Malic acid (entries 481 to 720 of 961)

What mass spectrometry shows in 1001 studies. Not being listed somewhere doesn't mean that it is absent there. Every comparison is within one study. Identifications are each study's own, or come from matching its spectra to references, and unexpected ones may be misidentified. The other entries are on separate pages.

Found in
leaf (Nicotiana tabacum with Bacillus velezensis)  1 study
leaf (Nicotiana tabacum with Enterobacter hormaechei)  1 study
cultured cells (Nostoc sp.)  1 study
head kidney monocytes/macrophages (Oreochromis niloticus)  1 study
longissimus dorsi muscle (Oryctolagus cuniculus)  1 study
abdominal aorta (Oryctolagus cuniculus)  1 study
developing grain (Oryza sativa)  1 study
leaf (Oryza sativa)  1 study
seedling shoot (Oryza sativa)  1 study
leaf (Osmanthus fragrans)  1 study
rumen fluid (Ovis aries)  1 study
colonic contents (Ovis aries)  1 study
rumen contents (Ovis aries)  1 study
milk (Ovis aries)  1 study
root (Paeonia lactiflora)  1 study
fruit (Panax ginseng)  1 study
root (Panicum virgatum with Laccaria bicolor)  1 study
cultured cells (Pasteurella multocida)  1 study
gill (Penaeus vannamei)  1 study
hepatopancreas (Penaeus vannamei)  1 study
mycelium (Penicillium italicum)  1 study
root (Peucedanum praeruptorum)  1 study
stem (Peucedanum praeruptorum)  1 study
leaf (Peucedanum praeruptorum)  1 study
flower (Peucedanum praeruptorum)  1 study
fruit (Peucedanum praeruptorum)  1 study
cultured cells (Phaeodactylum tricornutum)  1 study
mycelium (Phytophthora nicotianae)  1 study
leaf (Piper sarmentosum)  1 study
flower (Piper sarmentosum)  1 study
fruit (Piper sarmentosum)  1 study
root (Piper sarmentosum)  1 study
stem (Piper sarmentosum)  1 study
leaf (Pisum sativum)  1 study
hemolymph (Plagiodera versicolora)  1 study
herbal preparation (Polygala tenuifolia with Panax ginseng with Wolfiporia cocos with Acorus tatarinowii)  1 study
leaf (Populus deltoides)  1 study
phloem (Populus deltoides)  1 study
phloem (Populus tremula)  1 study
cambium (Populus tremula)  1 study
expanding xylem (Populus tremula)  1 study
mature xylem (Populus tremula)  1 study
xylem fibers (Populus tremula)  1 study
xylem ray cells (Populus tremula)  1 study
root (Populus tremula × Populus tremuloides)  1 study
root (Populus trichocarpa)  1 study
cultured cells (Prochlorococcus marinus)  1 study
cultured cells (Proteus mirabilis)  1 study
root (Prunus mume with Prunus persica)  1 study
root (Prunus mume)  1 study
stem (Prunus mume)  1 study
stem (Prunus mume with Prunus persica)  1 study
cultured cells (Prymnesium polylepis)  1 study
cultured cells (Prymnesium sp.)  1 study
cultured cells (Pseudomonas protegens)  1 study
brain (Rattus norvegicus)  1 study
colon (Rattus norvegicus)  1 study
myocardium (Rattus norvegicus)  1 study
trigeminal nucleus caudalis (Rattus norvegicus)  1 study
left ventricle (Rattus norvegicus)  1 study
INS-1 cells (Rattus norvegicus)  1 study
CTX TNA2 cells (Rattus norvegicus)  1 study
NRK-49F cells (Rattus norvegicus)  1 study
thallus (Reboulia hemisphaerica)  1 study
feces (Rhinolophus ferrumequinum)  1 study
callus (Rhododendron bailiense)  1 study
berry (Ribes nigrum)  1 study
thallus (Riccia beyrichiana)  1 study
thallus (Riccia bifurca)  1 study
thallus (Riccia canaliculata)  1 study
thallus (Riccia cavernosa)  1 study
thallus (Riccia ciliifera)  1 study
thallus (Riccia gothica)  1 study
thallus (Riccia sorocarpa)  1 study
thallus (Riccia subbifurca)  1 study
cultured cells (Roseovarius nubinhibens)  1 study
cultured cells (Ruegeria pomeroyi)  1 study
bark (Salix integra)  1 study
bark (Salix miyabeana)  1 study
flower (Salix songarica)  1 study
leaf (Salix songarica)  1 study
bark (Salix × jiangsuensis)  1 study
gill (Scapharca subcrenata)  1 study
shoot (Secale cereale)  1 study
intestine (Seriola dumerili)  1 study
liver (Silurus meridionalis)  1 study
leaf (Solanum habrochaites)  1 study
glandular trichome (Solanum habrochaites)  1 study
root tip (Solanum lycopersicum)  1 study
ovary (Solanum lycopersicum)  1 study
glandular trichome (Solanum lycopersicum)  1 study
fruit (Solanum lycopersicum)  1 study
leaf (Solanum lycopersicum with Phytophthora infestans)  1 study
leaf (Solanum tuberosum)  1 study
shoot (Solanum tuberosum)  1 study
seed (Sorghum bicolor)  1 study
root (Sorghum bicolor)  1 study
whole plant (Spirodela polyrhiza)  1 study
biofilm (Staphylococcus aureus)  1 study
cultured cells (Streptococcus pyogenes)  1 study
cultured cells (Streptomyces clavuligerus)  1 study
cultured cells (Streptomyces virginiae)  1 study
embryo (Strongylocentrotus purpuratus)  1 study
cultured cells (Sulfitobacter sp.)  1 study
blood plasma (Sus scrofa)  1 study
Sertoli cells (Sus scrofa)  1 study
cervix (Sus scrofa)  1 study
endometrium (Sus scrofa)  1 study
jejunum (Sus scrofa)  1 study
placenta (Sus scrofa)  1 study
liver (Sus scrofa)  1 study
longissimus dorsi muscle (Sus scrofa)  1 study
heart (Sus scrofa)  1 study
immature Sertoli cells (Sus scrofa)  1 study
ileum (Sus scrofa)  1 study
jejunal contents (Sus scrofa)  1 study
IPEC-J2 cells (Sus scrofa)  1 study
IPEC-J2 cells (Sus scrofa with Porcine epidemic diarrhea virus)  1 study
IPEC-J2 cells (Sus scrofa with Rotavirus A)  1 study
IPEC-J2 cells (Sus scrofa with Rotavirus A with Porcine epidemic diarrhea virus)  1 study
feces (Taeniopygia guttata)  1 study
pupa (Telenomus remus)  1 study
cultured cells (Thalassiosira sp.)  1 study
larva (Thitarodes xiaojinensis)  1 study
larva (Thitarodes xiaojinensis with Ophiocordyceps sinensis)  1 study
feces (Trachemys scripta elegans)  1 study
fruiting body (Tremella fuciformis)  1 study
cultured cells (Trichosporon asahii)  1 study
spike (Triticum aestivum)  1 study
anther (Triticum aestivum with Fusarium graminearum)  1 study
grain (Triticum aestivum)  1 study
semen (Tursiops truncatus)  1 study
seminal plasma (Tursiops truncatus)  1 study
leaf (Undaria pinnatifida)  1 study
mycelium (Verticillium dahliae)  1 study
cultured cells (Vibrio parahaemolyticus)  1 study
seed (Vicia faba)  1 study
flower (Vitex negundo)  1 study
stem (Vitex negundo)  1 study
leaf (Vitex negundo)  1 study
grape juice (Vitis labrusca)  1 study
wine (Vitis vinifera)  1 study
cane (Vitis vinifera)  1 study
leaf (Withania somnifera)  1 study
cultured cells (Yarrowia lipolytica)  1 study
rhizosphere soil (microbial community with Toona sinensis)  1 study
rhizosphere soil (microbial community with Vernicia fordii)  1 study
rhizosphere soil (microbial community with Cornus wilsoniana)  1 study
fermented mung bean sour liquid (microbial community with Vigna radiata)  1 study
grassland soil (microbial community)  1 study
rhizosphere soil (microbial community with Nicotiana tabacum with Glycine max)  1 study
compost (microbial community)  1 study
cultured cells (microbial community)  1 study
hindgut (microbial community with Apis mellifera)  1 study
facial skin (microbial community with Mus musculus)  1 study
rhizosphere soil (microbial community with Zea mays)  1 study
rhizosphere soil (microbial community with Carthamus tinctorius)  1 study
compost (microbial community with Agaricus bisporus)  1 study
rhizosphere (microbial community with Nicotiana tabacum)  1 study
fermented soybean (microbial community with Glycine max)  1 study
fermented vegetable (microbial community with Brassica napus with Allium chrysanthum)  1 study
hot spring microbial mat (microbial community)  1 study
supragingival dental plaque (microbial community with Homo sapiens)  1 study
hindgut (microbial community with Bombus terrestris)  1 study
rhizosphere soil (microbial community with Glycine max)  1 study

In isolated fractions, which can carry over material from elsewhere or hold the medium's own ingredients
cultured cells, culture medium (Enterococcus faecium)  2 studies
cultured cells, culture medium (Saccharomyces cerevisiae)  2 studies
cultured cells, culture medium (Acinetobacter lwoffii)  1 study
cultured cells, culture medium (Akkermansia muciniphila)  1 study
cell suspension culture, soluble fraction (Arabidopsis thaliana)  1 study
seedling, exudate (Arabidopsis thaliana)  1 study
leaf surface, surface wash (Arabidopsis thaliana)  1 study
cultured cells, culture medium (Aspergillus fumigatus)  1 study
cultured cells, culture medium (Bacillus sp. HC-1)  1 study
cultured cells, extracellular vesicles (Bacillus subtilis)  1 study
cultured cells, culture medium (Bacillus subtilis)  1 study
cultured cells, culture medium (Bifidobacterium longum)  1 study
root apoplastic fluid, culture medium (Brassica rapa with Pseudomonas sp.)  1 study
root exudates (Brassica rapa)  1 study
duodenum, mucus (Camelus bactrianus)  1 study
jejunum, mucus (Camelus bactrianus)  1 study
ileum, mucus (Camelus bactrianus)  1 study
flower, culture medium (Dendrobium officinale)  1 study
cultured cells, culture medium (Enterococcus faecalis)  1 study
leaf, nanovesicles (Eruca vesicaria subsp. sativa)  1 study
cultured cells, outer membrane vesicles (Escherichia coli)  1 study
cell lysate, cell extract (Escherichia coli)  1 study
cultured cells, culture medium (Escherichia coli)  1 study
cultured cells, culture medium (Gordonia sp. HAEJ-1)  1 study
seawater, dissolved metabolites (Gorgonia ventalina)  1 study
root exudate (Haloxylon ammodendron)  1 study
fruit, extracellular vesicles (Hippophae rhamnoides)  1 study
blood plasma, extracellular vesicles (Homo sapiens)  1 study
Ect1/E6E7 cells, culture medium (Homo sapiens)  1 study
Ect1/E6E7 cells, culture medium (Homo sapiens with Acinetobacter lwoffii)  1 study
Ect1/E6E7 cells, culture medium (Homo sapiens with Gardnerella vaginalis)  1 study
Ect1/E6E7 cells, culture medium (Homo sapiens with Lactobacillus crispatus)  1 study
End1/E6E7 cells, culture medium (Homo sapiens)  1 study
End1/E6E7 cells, culture medium (Homo sapiens with Gardnerella vaginalis)  1 study
End1/E6E7 cells, culture medium (Homo sapiens with Lactobacillus crispatus)  1 study
VK2/E6E7 cells, culture medium (Homo sapiens with Gardnerella vaginalis)  1 study
VK2/E6E7 cells, culture medium (Homo sapiens with Lactobacillus crispatus)  1 study
glioblastoma stem cells, culture medium (Homo sapiens)  1 study
glioblastoma stem cells, culture medium (Homo sapiens with Rattus norvegicus)  1 study
adipocytes, culture medium (Homo sapiens)  1 study
gastric cancer organoids, culture medium (Homo sapiens)  1 study
Caco-2 cells, culture medium (Homo sapiens)  1 study
red blood cells, erythrocytes (Homo sapiens)  1 study
SNU-368 cells, cytosol (Homo sapiens)  1 study
fecal microbiota, extracellular vesicles (Homo sapiens)  1 study
leaf, apoplast (Hordeum vulgare)  1 study
leaf, apoplast (Hordeum vulgare with Xanthomonas translucens)  1 study
cultured cells, culture medium (Klebsiella aerogenes)  1 study
cultured cells, culture medium (Lacticaseibacillus rhamnosus)  1 study
cultured cells, culture medium (Lactiplantibacillus plantarum)  1 study
cultured cells, outer membrane vesicles (Lactococcus lactis)  1 study
leaf surface, surface exudates (Lactuca sativa with Escherichia coli)  1 study
cultured cells, culture medium (Leucobacter sp. HA-1 with Bacillus sp. HC-1)  1 study
cultured cells, culture medium (Leucobacter sp. HA-1 with Gordonia sp. HAEJ-1)  1 study
cultured cells, culture medium (Limosilactobacillus fermentum)  1 study
root exudate, culture medium (Medicago sativa)  1 study
cultured cells, culture medium (Microcystis aeruginosa)  1 study
cultured cells, culture medium (Morganella morganii)  1 study
proximal colon, mucus (Mus musculus)  1 study
mid colon, mucus (Mus musculus)  1 study
distal colon, mucus (Mus musculus)  1 study
bone marrow-derived macrophages, culture medium (Mus musculus)  1 study
MSIE cells, culture medium (Mus musculus)  1 study
mammary epithelial organoids, culture medium (Mus musculus)  1 study
mammary gland, culture medium (Mus musculus)  1 study
adipocytes differentiated from stromal vascular cells, culture medium (Mus musculus)  1 study
seawater, dissolved metabolites (Plexaura homomalla)  1 study
seawater, dissolved metabolites (Porites astreoides)  1 study
cultured cells, culture medium (Proteus mirabilis)  1 study
cultured cells, culture medium (Providencia stuartii)  1 study
root, root exudate (Prunus persica)  1 study
cultured cells, culture medium (Pseudarthrobacter oxydans)  1 study
seawater, dissolved metabolites (Pseudodiploria strigosa)  1 study
cultured cells, culture medium (Pseudomonas protegens)  1 study
seawater, dissolved metabolites (Ramicrusta textilis)  1 study